Title: Metabolites detected in human plasma from postoperative colorectal cancer patients and healthy adults (HILIC, negative ion mode)

Blood plasma was collected from people who had undergone surgery for colorectal cancer, some of whom had recovered from Omicron SARS-CoV-2 infection about six months earlier, and from healthy adults. Small molecules were extracted with a cold methanol–acetonitrile–water mixture and profiled by hydrophilic-interaction liquid chromatography with high-resolution mass spectrometry in negative ion mode. This page lists the annotated compounds from all groups together, without amounts.

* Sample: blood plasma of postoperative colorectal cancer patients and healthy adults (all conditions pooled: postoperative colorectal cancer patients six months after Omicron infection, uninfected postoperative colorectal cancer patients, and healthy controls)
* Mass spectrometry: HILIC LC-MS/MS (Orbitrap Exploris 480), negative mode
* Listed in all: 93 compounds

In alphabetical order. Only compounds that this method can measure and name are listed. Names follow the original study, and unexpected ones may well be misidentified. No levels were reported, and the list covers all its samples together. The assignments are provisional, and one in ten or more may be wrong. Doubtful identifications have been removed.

* 1-Methylxanthine
* 12-HETE
* 2-Aminobutyric acid
* 2-Hydroxybutyric acid
* 2-Oxoglutaric acid
* 3-Hydroxybutyric acid
* 3-Hydroxydecanoic acid
* 3-Methyl-2-oxobutanoic acid
* 3-Methyl-2-oxovaleric acid
* 7-Ketodeoxycholic acid
* Allantoin
* Androsterone glucuronide
* Arachidonic acid
* Azelaic acid
* Capric acid
* Caprylic acid
* Cholesterol sulfate
* Cholic acid
* Citric acid
* CMPF
* Cytidine
* Dehydroepiandrosterone sulfate
* Deoxycholic acid
* Desaminotyrosine
* Docosahexaenoic acid
* FA 20:1
* FA 24:1
* Gluconic acid
* Glutamic acid
* Glutamine
* Glycerophosphoethanolamine
* Glycine
* Glycocholic acid
* Glycolithocholic acid
* Heptadecanoic acid
* HexCer 18:1;O2/16:0
* Hydrocinnamic acid
* Indoxyl sulfate
* Isoleucine
* Isovaleric acid
* Kynurenic acid
* Kynurenine
* Lactic acid
* Lauric acid
* LPC 16:0
* LPC O-16:0
* LPE 16:0
* LPE 18:2
* LPI 18:0
* Malic acid
* Methionine sulfoxide
* Myristic acid
* N-Acetylalanine
* Oleic acid
* Palmitic acid
* PC 34:2
* PC 38:4
* PC 40:6
* PE 18:0_20:4
* PE 18:0_22:6
* PE 34:2
* PE 36:2
* PE 36:4
* PE 38:6
* PE P-16:0/20:4
* Pentadecanoic acid
* Phenylacetylglutamine
* Phosphate
* PI 34:2
* PI 36:2
* PI 36:4
* PI 38:4
* PI 38:5
* PI 40:6
* Pregnenolone sulfate
* Pseudouridine
* Pyroglutamic acid
* S1P d18:1
* Serine
* SM 32:1;O2
* SM 34:1;O2
* SM 40:2;O2
* Taurine
* Taurochenodeoxycholic acid
* Taurocholic acid
* Theophylline
* Threonic acid
* Threonine
* Tricosanoic acid
* Uracil
* Uric acid
* Uridine
* Xanthine

The annotations cover central carbon metabolites such as lactate, citrate, malate and 2-oxoglutarate, free fatty acids, and conjugated and secondary bile acids, along with many phosphatidylethanolamine and phosphatidylinositol species. Gut microbial products such as indoxyl sulfate, phenylacetylglutamine and desaminotyrosine appear. Theophylline and 1-methylxanthine most likely come from dietary caffeine.